Title: PC O-18:1_22:6

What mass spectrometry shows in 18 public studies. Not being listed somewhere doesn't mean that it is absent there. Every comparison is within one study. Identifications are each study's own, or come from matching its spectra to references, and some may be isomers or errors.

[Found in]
blood serum (Mus musculus); 2 studies
sperm (Crassostrea gigas); 1 study
hindgut (Cyprinus carpio); 1 study
hindgut (Cyprinus carpio with Aeromonas hydrophila); 1 study
intestinal contents (Cyprinus carpio); 1 study
blood plasma (Homo sapiens); 1 study
NCI-H460 cells (Homo sapiens); 1 study
platelets (Homo sapiens); 1 study
OVCAR-8 cells (Homo sapiens); 1 study
SW1990 cells (Homo sapiens); 1 study
cancer-associated adipocytes (Mus musculus); 1 study
BV-2 cells (Mus musculus); 1 study
skin wound (Mus musculus); 1 study
colon (Mus musculus); 1 study
liver (Mus musculus); 1 study
kidney (Mus musculus); 1 study
cerebral cortex (Mus musculus); 1 study
liver (Rattus norvegicus); 1 study

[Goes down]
kidneys of male C57BL/6J mice; ischemia-reperfusion injury (45 days) vs uninjured, young mice: 1.6× (n=3)
kidneys of male C57BL/6J mice; ischemia-reperfusion injury (45 days) vs uninjured, aged mice: 3× (n=3)